**Metabolites detected by GC-MS in aerial parts of young Arabidopsis thaliana plants**

Aerial parts of 18-day-old Arabidopsis thaliana seedlings grown on sucrose-containing agar medium were harvested six hours into the light period and frozen at once, then extracted in methanol/chloroform/water. The extracts were derivatized by methoximation and trimethylsilylation and profiled by gas chromatography–time-of-flight mass spectrometry. The plants were the Col-0 wild type and about fifty knockout mutants chosen because they look like wild type, so the list describes what this method detects in seedling shoots generally, not in any single genotype.

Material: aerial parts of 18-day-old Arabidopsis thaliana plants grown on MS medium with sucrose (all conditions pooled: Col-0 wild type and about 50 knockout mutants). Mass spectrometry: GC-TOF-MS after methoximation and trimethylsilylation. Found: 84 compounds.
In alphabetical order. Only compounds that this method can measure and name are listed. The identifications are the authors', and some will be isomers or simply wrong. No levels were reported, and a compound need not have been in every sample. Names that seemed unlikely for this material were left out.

1,3-Diaminopropane
2-Oxoglutaric acid
3-Cyanoalanine
Alanine
alpha-Linolenic acid
alpha-Tocopherol
Arabinose
Arginine
Asparagine
Aspartic acid
Benzoic acid
beta-Alanine
beta-Sitosterol
cis-Aconitic acid
cis-Sinapic acid
Citric acid
Cysteine
Cystine
Dihydrouracil
Erythritol
Fructose
Fructose 6-phosphate
Fumaric acid
GABA
Galactinol
Galacturonic acid
Glucaric acid
Gluconic acid
Gluconolactone
Glucose
Glucose 6-phosphate
Glutamic acid
Glutamine
Glutaric acid
Glyceric acid
Glycerol 3-phosphate
Glycine
Glycolic acid
Heptacosane
Histidine
Homoserine
Isocitric acid
Isoleucine
Lactic acid
Leucine
Linoleic acid
Lumichrome
Lysine
Malic acid
Maltose
Mannose
Methionine
myo-Inositol
myo-Inositol 1-phosphate
Nicotianamine
Nicotinic acid
Nonacosane
Ornithine
Palmitic acid
Phenylalanine
Phosphate
Phosphoethanolamine
Phytol
Proline
Putrescine
Pyroglutamic acid
Quinic acid
Ribose
Serine
Serotonin
Shikimic acid
Spermidine
Suberic acid
Succinic acid
Sucrose
Threonic acid
Threonine
trans-Caffeic acid
Trehalose
Tryptamine
Tryptophan
Tyrosine
Urea
Valine

Most names belong to central metabolism: protein amino acids, tricarboxylic acid cycle intermediates such as citrate, isocitrate, 2-oxoglutarate, succinate, fumarate and malate, and the sugars and sugar phosphates of photosynthetic carbon metabolism. Polyamines (putrescine, spermidine, 1,3-diaminopropane), the iron chelator nicotianamine, the raffinose-pathway sugar galactinol and phenylpropanoids such as caffeic and sinapic acid are also present. Long-chain alkanes such as nonacosane can come from cuticular wax, but alkanes are also used as retention-index standards in this kind of analysis, so their presence should be read with caution.